**Apoplastic fluid metabolites of mock-treated lettuce leaves at one day, by reverse-phase LC-MS/MS**

Leaves of many lettuce genotypes were mock-treated with sterile water and surfactant, both by dipping and by syringe infiltration into the apoplast, the space between leaf cells. One day later apoplastic washing fluid was collected from the leaves and profiled by reverse-phase liquid chromatography–tandem mass spectrometry. Bacteria that enter the leaf, such as Escherichia coli O157:H7, live in this compartment.

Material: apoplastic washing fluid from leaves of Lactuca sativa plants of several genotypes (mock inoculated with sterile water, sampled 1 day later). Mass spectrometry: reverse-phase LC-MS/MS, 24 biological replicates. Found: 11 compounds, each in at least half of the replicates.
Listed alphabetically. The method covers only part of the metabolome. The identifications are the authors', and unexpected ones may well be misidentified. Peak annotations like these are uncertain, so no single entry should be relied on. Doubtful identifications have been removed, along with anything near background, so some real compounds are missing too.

Adenine
Adenosine
Cytidine
Ile-Ile
Ile-Val
Isoleucine
Leu-Leu
Leu-Val
Leucine
Phe-Val
Tryptophan

The annotated compounds are mostly branched-chain and aromatic amino acids and small hydrophobic dipeptides, together with adenine, adenosine and cytidine. Dipeptides made of leucine, isoleucine and valine give nearly identical mass spectra, so the exact residue order and isomer may be uncertain.